**Lys-Leu**

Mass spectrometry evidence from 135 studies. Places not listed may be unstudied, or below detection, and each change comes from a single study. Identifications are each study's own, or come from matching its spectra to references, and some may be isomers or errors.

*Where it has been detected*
feces (Mus musculus) — 22 studies
feces (Homo sapiens) — 20 studies
cecal contents (Mus musculus) — 6 studies
saliva (Homo sapiens) — 4 studies
colon contents (Mus musculus) — 4 studies
blood serum (Mus musculus) — 3 studies
liver (Mus musculus) — 3 studies
cecal contents (Rattus norvegicus) — 3 studies
feces (Rattus norvegicus) — 3 studies
liver (Eleutheronema tetradactylum) — 2 studies
cecal contents (Gallus gallus) — 2 studies
HEK293 cells (Homo sapiens) — 2 studies
intestinal contents (Larimichthys crocea) — 2 studies
salivary gland (Aedes aegypti) — 1 study
hindgut (Apis mellifera) — 1 study
leaf (Arabidopsis thaliana) — 1 study
leaf (Arabidopsis thaliana with Pseudomonas syringae) — 1 study
cultured cells (Bacillus siamensis) — 1 study
taproot (Beta vulgaris) — 1 study
midgut (Bombyx mori) — 1 study
whole larva (Bombyx mori) — 1 study
feces (Bos taurus) — 1 study
pistil (Clematis) — 1 study
hindgut (Cyprinus carpio) — 1 study
hindgut (Cyprinus carpio with Aeromonas hydrophila) — 1 study
intestinal contents (Cyprinus carpio) — 1 study
larva (Danio rerio) — 1 study
mycelium (Diaporthe nobilis with Bacillus velezensis) — 1 study
brain (Eleutheronema tetradactylum) — 1 study
cultured cells (Escherichia coli) — 1 study
feces (Felis catus) — 1 study
lung (Gallus gallus) — 1 study
lung (Gallus gallus with Avian orthoavulavirus 1) — 1 study
jejunal contents (Gallus gallus) — 1 study
leaf (Glycine max) — 1 study
root (Glycine max) — 1 study
seed (Glycine max) — 1 study
stem (Glycine max) — 1 study
liver (Homo sapiens) — 1 study
myometrium (Homo sapiens) — 1 study
colorectal tumor (Homo sapiens) — 1 study
bronchoalveolar lavage fluid (Homo sapiens) — 1 study
colostrum (Homo sapiens) — 1 study
HK-2 cells (Homo sapiens) — 1 study
left atrial appendage (Homo sapiens) — 1 study
tear fluid (Homo sapiens) — 1 study
bronchial epithelial lining fluid (Homo sapiens) — 1 study
nasal lavage fluid (Homo sapiens) — 1 study
leukocytes (Homo sapiens) — 1 study
semen (Homo sapiens) — 1 study
colorectum (Homo sapiens) — 1 study
cultured cells (Komagataella phaffii) — 1 study
hepatopancreas (Macrobrachium rosenbergii) — 1 study
tumor-associated macrophages (Mus musculus) — 1 study
heart left ventricle (Mus musculus) — 1 study
feces (Mus musculus with Rhizopus microsporus) — 1 study
BV-2 cells (Mus musculus) — 1 study
intestinal contents (Mus musculus) — 1 study
gastrocnemius muscle (Mus musculus) — 1 study
colon (Mus musculus) — 1 study
colorectal tumor (Mus musculus) — 1 study
gut contents (Mus musculus) — 1 study
stomach (Mus musculus) — 1 study
NIH-3T3 cells (Mus musculus) — 1 study
RAW264.7 cells (Mus musculus) — 1 study
bone marrow-derived macrophages (Mus musculus) — 1 study
feces (Ovis aries) — 1 study
hemolymph (Plagiodera versicolora) — 1 study
leaf (Populus deltoides) — 1 study
phloem (Populus deltoides) — 1 study
liver (Rattus norvegicus) — 1 study
feces (Rhinolophus ferrumequinum) — 1 study
cultured cells (Saccharomyces cerevisiae) — 1 study
intestine (Seriola dumerili) — 1 study
intestinal contents (Siniperca chuatsi) — 1 study
cultured cells (Streptomyces ambofaciens) — 1 study
cultured cells (Streptomyces coelicolor) — 1 study
sausage (Sus scrofa) — 1 study
pasture forage (microbial community) — 1 study
cultured cells (microbial community) — 1 study
stinky tofu brine (microbial community with Glycine max) — 1 study

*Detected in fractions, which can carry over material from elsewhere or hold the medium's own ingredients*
flower, culture medium (Dendrobium officinale) — 1 study
cultured cells, culture medium (Enterococcus faecalis) — 1 study
cultured cells, culture medium (Enterococcus faecium) — 1 study
gastric cancer organoids, culture medium (Homo sapiens) — 1 study
cultured cells, culture medium (Saccharomyces cerevisiae) — 1 study
cultured cells, culture medium (Saccharomyces cerevisiae with Weissella confusa) — 1 study
cultured cells, culture medium (Weissella confusa) — 1 study
synthetic bacterial community culture, culture medium (microbial community) — 1 study

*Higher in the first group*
feces of male C57BL/6J mice | royal jelly vs no supplement, both on ethanol diet | 1.7x (n=6)
mouse RAW 264.7 macrophage cells | DMXAA (16 h) vs unstimulated | 2x (n=3)
preservative-free low-temperature pork sausage in natural porcine casing | storage at 20 °C for 4 days vs day 0 | 17x (n=6)
preservative-free low-temperature pork sausage in natural porcine casing | storage at 20 °C for 6 days vs day 0 | 42x (n=6)
preservative-free low-temperature pork sausage in natural porcine casing | storage at 20 °C for 8 days vs day 0 | 46x (n=6)
preservative-free low-temperature pork sausage in natural porcine casing | storage at 20 °C for 10 days vs day 0 | 91x (n=6)
preservative-free low-temperature pork sausage in natural porcine casing | storage at 20 °C for 12 days vs day 0 | 100x (n=6)
Changsha stinky tofu fermentation brine | 30 days vs 0 days of fermentation | 1.7x (n=6)
Changsha stinky tofu fermentation brine | 45 days vs 0 days of fermentation | 10x (n=6)
Changsha stinky tofu fermentation brine | 60 days vs 0 days of fermentation | 5.7x (n=6)

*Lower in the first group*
cecal contents of mice | intestinal Muc2 knockout vs wild type, both with cerulein-induced acute pancreatitis | 2.3x (n=5)
colonic contents of male C57BL/6 mice | DSS-induced colitis vs healthy | 2.6x (n=8)
stool of human infants vs stool of postpartum mothers | infants vs their mothers, 3 months postpartum | 2.3x (n=41)
feces of female C57BL/6J mice | antibiotic treatment vs untreated | 3.1x (n=8)